## Sarcosine

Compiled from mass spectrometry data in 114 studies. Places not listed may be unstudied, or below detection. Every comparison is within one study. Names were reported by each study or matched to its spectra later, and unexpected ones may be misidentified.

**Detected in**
blood plasma (Homo sapiens) [18 studies]
blood serum (Mus musculus) [10 studies]
blood serum (Homo sapiens) [9 studies]
feces (Mus musculus) [9 studies]
feces (Homo sapiens) [8 studies]
liver (Mus musculus) [7 studies]
blood plasma (Mus musculus) [5 studies]
urine (Homo sapiens) [4 studies]
head (Drosophila melanogaster) [2 studies]
heart (Mus musculus) [2 studies]
hepatocellular carcinoma (Mus musculus) [2 studies]
gastrocnemius muscle (Mus musculus) [2 studies]
cecal contents (Mus musculus) [2 studies]
quadriceps muscle (Mus musculus) [2 studies]
blood serum (Rattus norvegicus) [2 studies]
blood serum (Sus scrofa) [2 studies]
mammary gland (Bos taurus) [1 study]
blood serum (Capra hircus) [1 study]
whole body (Drosophila melanogaster) [1 study]
feces (Felis catus) [1 study]
cecal contents (Gallus gallus) [1 study]
colostrum (Homo sapiens) [1 study]
U2OS cells (Homo sapiens) [1 study]
diabetic foot ulcer (Homo sapiens with Staphylococcus aureus) [1 study]
THLE-2 cells (Homo sapiens) [1 study]
bronchial epithelial lining fluid (Homo sapiens) [1 study]
sputum (Homo sapiens) [1 study]
Ramos cells (Homo sapiens) [1 study]
patient-derived xenograft tumor (Homo sapiens with Mus musculus) [1 study]
breast tumor (Homo sapiens) [1 study]
MCF-7 cells (Homo sapiens) [1 study]
MDA-MB-231 cells (Homo sapiens) [1 study]
glioblastoma xenograft (Homo sapiens with Mus musculus) [1 study]
THP-1 cells (Homo sapiens) [1 study]
pancreas (Homo sapiens) [1 study]
Panc 10.05 cells (Homo sapiens) [1 study]
HepG2 cells (Homo sapiens) [1 study]
synovial fluid (Homo sapiens) [1 study]
anterior insular cortex (Macaca fascicularis) [1 study]
parietal cortex (Macaca fascicularis) [1 study]
primary visual cortex (Macaca fascicularis) [1 study]
hepatopancreas (Macrobrachium nipponense) [1 study]
enthesis interstitial fluid (Mus musculus) [1 study]
colon contents (Mus musculus) [1 study]
tumor-associated macrophages (Mus musculus) [1 study]
lung (Mus musculus) [1 study]
stomach (Mus musculus) [1 study]
kidney (Mus musculus) [1 study]
skeletal muscle (Mus musculus) [1 study]
placenta (Mus musculus) [1 study]
fetal serum (Mus musculus) [1 study]
immortalized bone marrow-derived macrophages (Mus musculus) [1 study]
renal cortex (Mus musculus) [1 study]
renal medulla (Mus musculus) [1 study]
striatum (Mus musculus) [1 study]
brain (Mus musculus) [1 study]
longissimus dorsi muscle (Oryctolagus cuniculus) [1 study]
blood plasma (Ovis aries) [1 study]
hepatopancreas (Penaeus vannamei) [1 study]
cecal content (Rattus norvegicus) [1 study]
kidney (Rattus norvegicus) [1 study]
urine (Rattus norvegicus) [1 study]
blood plasma (Sus scrofa) [1 study]
feces (Sus scrofa) [1 study]
supragingival dental plaque (microbial community with Homo sapiens) [1 study]

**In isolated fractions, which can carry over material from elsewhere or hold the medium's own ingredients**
HepG2 cells, culture medium (Homo sapiens) [1 study]
coral reef seawater, dissolved organic matter (microbial community) [1 study]

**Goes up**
Charles River (hyperparasitemia-susceptible) vs Jackson (resistant) vendor mice, in blood serum of 7-week-old female C57BL/6 mice: 1.5-fold (n=6)
infants vs their mothers, in human feces: 2.8-fold (n=65)
inflammatory bowel disease vs healthy controls, in human feces: 5.1-fold (n=43)
24 h vs 0 h of medium conditioning by cells, in culture medium of human HepG2 cells: 2.2-fold (n=3, technical repeats)
72 h vs 0 h of medium conditioning by cells, in culture medium of human HepG2 cells: 3.2-fold (n=3, technical repeats)
podophyllotoxin (20 mg/kg/day) vs control, in kidney of Sprague-Dawley rats: 2.1-fold (n=7)
intermittent fasting vs control, in liver tissue of mice with MAFLD-associated hepatocellular carcinoma: 1.7-fold (n=5)
oligomycin (1 µM overnight) vs untreated, wild type, in human Ramos Burkitt lymphoma cells: 2.6-fold (n=4)
cigarette smoke exposure vs none, 2 weeks, in urine of Sprague-Dawley rats: 1.6-fold (n=10)
high sugar diet (7 days) vs control diet, both fasted, in bodies (thorax and abdomen) of adult male Drosophila melanogaster (w1118CS): 3.2-fold (n=5)

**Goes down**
antibiotic treatment vs untreated, in feces of female C57BL/6J mice: quantified only in control (n=8)
fumin mutant vs iso31 control, in heads of mixed-sex adult Drosophila melanogaster on the iso31 background: 3.3-fold (n=5)
redeye mutant vs iso31 control, in heads of mixed-sex adult Drosophila melanogaster on the iso31 background: 1.7-fold (n=5)
postnatal day 3 vs embryonic day 18, in lenses of wild-type C57BL/6J mice: 1.6-fold (n=4)
clenbuterol (5 days) vs regular water, both overnight fasted, in quadriceps muscle of adult male C57BL/6NTac mice: 1.7-fold (n=7)
BCR knockout vs wild type, both with oligomycin (1 µM overnight), in human Ramos Burkitt lymphoma cells: 2.2-fold (n=4)